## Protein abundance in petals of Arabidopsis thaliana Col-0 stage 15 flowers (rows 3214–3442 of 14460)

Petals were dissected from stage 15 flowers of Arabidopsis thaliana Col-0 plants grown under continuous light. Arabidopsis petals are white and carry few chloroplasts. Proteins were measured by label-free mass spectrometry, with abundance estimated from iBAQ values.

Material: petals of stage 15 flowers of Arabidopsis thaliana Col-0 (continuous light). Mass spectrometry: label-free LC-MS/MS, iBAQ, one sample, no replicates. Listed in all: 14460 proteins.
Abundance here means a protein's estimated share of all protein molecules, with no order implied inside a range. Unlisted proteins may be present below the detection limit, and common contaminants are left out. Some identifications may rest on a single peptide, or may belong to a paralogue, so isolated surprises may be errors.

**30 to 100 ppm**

| Gene | Protein |
| --- | --- |
| AAP19-1 | AP-1 complex subunit sigma-1 |
| AATP2 | ADP,ATP carrier protein 2, chloroplastic |
| ABCI7 | Protein ABCI7, chloroplastic |
| AHL11 | AT-hook motif nuclear-localized protein 11 |
| AIG2C | Protein AIG2 C |
| AIP1-1 | Actin-interacting protein 1-1 |
| AL1 | PHD finger protein ALFIN-LIKE 1 |
| AL6 | PHD finger protein ALFIN-LIKE 6 |
| AMC1 | Metacaspase-1 |
| AMI1 | Amidase 1 |
| ARP2 | Large ribosomal subunit protein uL3y |
| ASE2 | Amidophosphoribosyltransferase 2, chloroplastic |
| At1g03350 | BSD domain-containing protein |
| At1g05720 | Selenoprotein F |
| At1g06840 | Probable LRR receptor-like serine/threonine-protein kinase At1g06840 |
| At1g10310 | NADPH-dependent pterin aldehyde reductase |
| At1g16860 | Uncharacterized membrane protein At1g16860 |
| At1g16870 | Small ribosomal subunit protein mS29 |
| At1g21090 | (thale cress) hypothetical protein |
| At1g21480 | Exostosin family protein |
| At1g21630 | Calcium-binding EF hand family protein |
| AT1G25211 |  |
| At1g26450 | Carbohydrate-binding X8 domain-containing protein |
| At1g29850 | Uncharacterized protein |
| At1g30470 | SIT4 phosphatase-associated family protein |
| At1g36730 | Probable eukaryotic translation initiation factor 5-1 |
| At1g53760 | (thale cress) hypothetical protein |
| At1g55890 | Small ribosomal subunit protein mS78 (rPPR3a) |
| At1g59710 | Actin cross-linking protein (DUF569) |
| At1g66070 | Eukaryotic translation initiation factor 3 subunit J |
| At1g67360 | REF/SRPP-like protein At1g67360 |
| At1g69250 | Uncharacterized protein |
| At1g75510 | At1g75700 |
| At1g75560 | CCHC-type domain-containing protein |
| At1g77540 | Acetyltransferase At1g77540 |
| At1g79720 | (thale cress) hypothetical protein |
| At2g01190 | AT2G01190 protein |
| At2g15860 | DUF7798 domain-containing protein |
| At2g16710 | Iron-sulfur assembly protein IscA-like 1, mitochondrial |
| At2g18510 | Splicing factor 3B subunit 4 |
| AT2G18740 |  |
| At2g22795 | Uncharacterized protein |
| At2g25890 | Oleosin |
| At2g30880 | Uncharacterized protein At2g30880 |
| AT2G40316 |  |
| At3g01850 | Ribulose-phosphate 3-epimerase |
| At3g02900 | Low-density receptor-like protein |
| At3g08780 | AT3g08780/F17O14_25 |
| At3g15410 | Leucine-rich repeat (LRR) family protein |
| At3g23325 | Uncharacterized protein At3g23325 |
| At3g46220 | E3 UFM1-protein ligase 1 homolog |
| At3g50520 | Phosphoglycerate mutase-like protein 4 |
| At3g51250 | Senescence/dehydration-associated protein At3g51250 |
| At3g52610 | GATA zinc finger protein |
| At3g53180 | Nodulin / glutamate-ammonia ligase-like protein |
| At4g04320 | Malonyl-CoA decarboxylase family protein |
| At4g08350 | Putative transcription elongation factor SPT5 homolog 1 |
| At4g11790 | Uncharacterized protein AT4g11790 |
| At4g19880 | Uncharacterized protein At4g19880 |
| At4g29360 | Glucan endo-1,3-beta-glucosidase 12 |
| AT4G29520 |  |
| At4g29670 | Thioredoxin-like 2-2, chloroplastic |
| At4g29870 | At4g29870 |
| At4g31360 | Uncharacterized protein AT4g31360 |
| At4g32605 | AT4G32605 protein |
| At4g35850 | Pentatricopeptide repeat-containing protein At4g35850, mitochondrial |
| At4g35905 | Protein preY, mitochondrial |
| At5g04710 | aspartyl aminopeptidase |
| AT5G06260 |  |
| At5g06660 | Calcium load-activated calcium channel |
| At5g07910 | Leucine-rich repeat (LRR) family protein |
| AT5G08450 |  |
| At5g10460 | At5g10460 |
| At5g14260 | Uncharacterized protein At5g14260 |
| At5g15640 | Mitochondrial substrate carrier family protein |
| At5g18550 | Zinc finger CCCH domain-containing protein 58 |
| At5g23400 | (thale cress) hypothetical protein |
| At5g23535 | (thale cress) hypothetical protein |
| At5g27980 | Late embryogenesis abundant protein 47 |
| At5g34940 | Heparanase-like protein 3 |
| AT5G35430 |  |
| At5g38840 | FHA domain-containing protein |
| At5g39590 | (thale cress) hypothetical protein |
| At5g40190 | RNA ligase/cyclic nucleotide phosphodiesterase family protein |
| At5g48370 | HotDog ACOT-type domain-containing protein |
| AT5G57860 |  |
| At5g59730 | Exocyst subunit Exo70 family protein |
| At5g60615 | Putative defensin-like protein 274 |
| ATJ2 | Chaperone protein dnaJ 2 |
| ATO | Splicing factor SF3a60 homolog |
| ATS3B | Embryo-specific protein ATS3B |
| AXR4 | Protein AUXIN RESPONSE 4 |
| BCA1 | Beta carbonic anhydrase 1, chloroplastic |
| BRN1 | RNA-binding protein BRN1 |
| BSK2 | Serine/threonine-protein kinase BSK2 |
| bVPE | Vacuolar-processing enzyme beta-isozyme |
| CCR4-2 | Carbon catabolite repressor protein 4 homolog 2 |
| CDKA-1 | Cyclin-dependent kinase A-1 |
| CDSP32 | Thioredoxin-like protein CDSP32, chloroplastic |
| CINV2 | Alkaline/neutral invertase CINV2 |
| CIP1 | COP1-interactive protein 1 |
| CIPK26 | CBL-interacting serine/threonine-protein kinase 26 |
| CPSF100 | Cleavage and polyadenylation specificity factor subunit 2 |
| CSLG2 | Cellulose synthase-like protein G2 |
| CSN4 | COP9 signalosome complex subunit 4 |
| CSN8 | COP9 signalosome complex subunit 8 |
| CYP37 | Peptidyl-prolyl cis-trans isomerase CYP37, chloroplastic |
| DAPB2 | 4-hydroxy-tetrahydrodipicolinate reductase 2, chloroplastic |
| DBR1 | Lariat debranching enzyme |
| DEK1 | DEK domain-containing chromatin-associated protein 1 |
| DEK2 | DEK domain-containing chromatin-associated protein 2 |
| DMP4 | Protein DMP4 |
| ECT1 | YTH domain-containing protein ECT1 |
| EFTS | Elongation factor Ts, mitochondrial |
| EPSIN2 | Clathrin interactor EPSIN 2 |
| EXPA15 | Expansin-A15 |
| FACE1 | CAAX prenyl protease 1 homolog |
| FATA2 | Oleoyl-acyl carrier protein thioesterase 2, chloroplastic |
| FATB | Palmitoyl-acyl carrier protein thioesterase, chloroplastic |
| FFC | Signal recognition particle subunit SRP54, chloroplastic |
| FKBP16-4 | Peptidyl-prolyl cis-trans isomerase FKBP16-4, chloroplastic |
| FKBP19 | Peptidyl-prolyl cis-trans isomerase FKBP19, chloroplastic |
| FMOGS-OX5 | Flavin-containing monooxygenase FMO GS-OX5 |
| FOLD1 | Bifunctional protein FolD 1, mitochondrial |
| FPGS1 | Folylpolyglutamate synthase |
| FTSZ2-1 | Cell division protein FtsZ homolog 2-1, chloroplastic |
| GAMMACAL2 | Gamma carbonic anhydrase-like 2, mitochondrial |
| GAUT7 | Probable galacturonosyltransferase 7 |
| GAUT8 | Galacturonosyltransferase 8 |
| GB210 | Nuclear pore complex protein GP210 |
| GC6 | Golgin candidate 6 |
| GGT1 | Glutathione hydrolase 1 |
| GH3.17 | Indole-3-acetic acid-amido synthetase GH3.17 |
| GID8 | Protein GID8 homolog |
| GMII | Alpha-mannosidase 2 |
| GSTZ1 | Glutathione S-transferase Z1 |
| GYRA | DNA gyrase subunit A, chloroplastic/mitochondrial |
| HDA19 | Histone deacetylase 19 |
| HDT1 | Histone deacetylase HDT1 |
| HISN2 | Histidine biosynthesis bifunctional protein hisIE, chloroplastic |
| HOZ | Non-canonical heme oxygenase HOZ, chloroplastic |
| I-2 | Protein phosphatase inhibitor 2 |
| KCS2 | 3-ketoacyl-CoA synthase 2 |
| LACS5 | Long chain acyl-CoA synthetase 5 |
| LSM6B | Sm-like protein LSM36B |
| LTPG21 | Non-specific lipid transfer protein GPI-anchored 21 |
| LUH | Transcriptional corepressor LEUNIG_HOMOLOG |
| LYM3 | LysM domain-containing GPI-anchored protein 3 |
| MBF1B | Multiprotein-bridging factor 1b |
| MCTP6 | Multiple C2 domain and transmembrane region protein 6 |
| MOCS2 | Molybdopterin synthase catalytic subunit |
| MTV1 | Protein MODIFIED TRANSPORT TO THE VACUOLE 1 |
| MUCI21 | Xylan glycosyltransferase MUCI21 |
| NPF2.13 | Protein NRT1/ PTR FAMILY 2.13 |
| NPSN13 | Novel plant SNARE 13 |
| NRPB1 | DNA-directed RNA polymerase II subunit RPB1 |
| NRPB9B | DNA-directed RNA polymerases II, IV and V subunit 9B |
| NUA | Nuclear-pore anchor |
| NUP155 | Nuclear pore complex protein NUP155 |
| OBAP2B | Oil body-associated protein 2B |
| OEP7 | Outer envelope membrane protein 7 |
| OEP80 | Outer envelope protein 80, chloroplastic |
| PAS1 | Peptidyl-prolyl cis-trans isomerase PASTICCINO1 |
| PDX12 | Pyridoxal 5'-phosphate synthase-like subunit PDX1.2 |
| PER41 | Peroxidase 41 |
| PFD6 | Prefoldin subunit 6 |
| PKP3 | Plastidial pyruvate kinase 3, chloroplastic |
| PME51 | Probable pectinesterase/pectinesterase inhibitor 51 |
| PMP |  |
| PORB | Protochlorophyllide reductase B, chloroplastic |
| PP2AB1 | Serine/threonine protein phosphatase 2A 55 kDa regulatory subunit B alpha isoform |
| PRMT11 | Protein arginine N-methyltransferase 1.1 |
| PSRP5 | Large ribosomal subunit protein cL37 |
| PUR2 | Phosphoribosylamine--glycine ligase, chloroplastic |
| PUX10 | Plant UBX domain-containing protein 10 |
| PUX3 | Plant UBX domain-containing protein 3 |
| RALFL17 | Protein RALF-like 17 |
| RANGAP2 | RAN GTPase-activating protein 2 |
| REC1 | Protein REDUCED CHLOROPLAST COVERAGE 1 |
| RH20 | DEAD-box ATP-dependent RNA helicase 20 |
| RMD5 | Protein RMD5 homolog |
| RPA2A | Replication protein A 32 kDa subunit A |
| RPL10AC | Large ribosomal subunit protein uL1x |
| RPL13AD | Large ribosomal subunit protein uL13w |
| RPL29 | Large ribosomal subunit protein uL29c |
| RPN13 | 26S proteasome regulatory subunit RPN13 |
| RPN9A | 26S proteasome non-ATPase regulatory subunit 13 homolog A |
| rpoA | DNA-directed RNA polymerase subunit alpha |
| RPP1C | Large ribosomal subunit protein P1y |
| RPS26C | Small ribosomal subunit protein eS26x |
| RRF | Ribosome-recycling factor, chloroplastic |
| SAL3 | Probable 3'(2'),5'-bisphosphate nucleotidase 3 |
| SBT4.14 | Subtilisin-like protease SBT4.14 |
| SBTI1.1 | Subtilisin-like protease SBT1.1 |
| SDR | Tropinone reductase homolog At2g29360 |
| SEC10a | Exocyst complex component SEC10a |
| SEC23D | Protein transport protein SEC23 D |
| SMC3 | Structural maintenance of chromosomes protein 3 |
| SMD3A | Small nuclear ribonucleoprotein SmD3a |
| SPS2 | Probable sucrose-phosphate synthase 2 |
| SPT16 | FACT complex subunit SPT16 |
| STP1 | Sugar transport protein 1 |
| STR16 | Thiosulfate sulfurtransferase 16, chloroplastic |
| SUFE1 | SufE-like protein 1, chloroplastic/mitochondrial |
| SYNC3 | Asparagine--tRNA ligase, cytoplasmic 3 |
| SYP121 | Syntaxin-121 |
| TAF15B | Transcription initiation factor TFIID subunit 15b |
| TED7 | Protein TRACHEARY ELEMENT DIFFERENTIATION-RELATED 7 |
| TIC20-II | Protein TIC 20-II, chloroplastic |
| TIC22L | Protein TIC 22-like, chloroplastic |
| TIF4A-3 | Eukaryotic initiation factor 4A-3 |
| TIP41L | TIP41-like protein |
| TL20.3 | Thylakoid lumenal protein TL20.3, chloroplastic |
| TMK1 | Receptor protein kinase TMK1 |
| TPR3 |  |
| TPR4 | Topless-related protein 4 |
| TRE1 | Trehalase |
| TRM112A | Multifunctional methyltransferase subunit TRM112 homolog A |
| U2AF65B | Splicing factor U2af large subunit B |
| UGT75B1 | UDP-glycosyltransferase 75B1 |
| UKL2 | Uridine/cytidine kinase UKL1, chloroplastic |
| UPL2 | E3 ubiquitin-protein ligase UPL2 |
| UROS | Uroporphyrinogen-III synthase, chloroplastic |
| UXS5 | UDP-glucuronic acid decarboxylase 5 |
| VIII-1 | Myosin-1 |
| VIP2 | Inositol hexakisphosphate and diphosphoinositol-pentakisphosphate kinase VIP2 |
| WHY1 | Single-stranded DNA-binding protein WHY1, chloroplastic |
| XXT5 | Probable xyloglucan 6-xylosyltransferase 5 |
| XYN1 | Endo-1,4-beta-xylanase 1 |